== Populin ==

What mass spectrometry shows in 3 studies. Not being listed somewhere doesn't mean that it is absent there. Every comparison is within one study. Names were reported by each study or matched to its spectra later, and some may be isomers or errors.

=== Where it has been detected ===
  leaf (Populus deltoides); 1 study
  phloem (Populus deltoides); 1 study
  in vitro shoots (Populus nigra); 1 study

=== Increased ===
  0.4 mM vs 2.0 mM ammonium — xylem sap of greenhouse-grown Populus × canescens clone INRA 717-1B4 plants — 1.8-fold (n=6)
  0.4 mM vs 2.0 mM nitrate — xylem sap of greenhouse-grown Populus × canescens clone INRA 717-1B4 plants — 6.7-fold (n=5)

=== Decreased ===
  nitrate vs ammonium, both at 8.0 mM — xylem sap of greenhouse-grown Populus × canescens clone INRA 717-1B4 plants — 6.7-fold (n=6)
  8.0 mM vs 2.0 mM ammonium — xylem sap of greenhouse-grown Populus × canescens clone INRA 717-1B4 plants — 7.5-fold (n=6)
  8.0 mM vs 2.0 mM nitrate — xylem sap of greenhouse-grown Populus × canescens clone INRA 717-1B4 plants — 20-fold (n=6)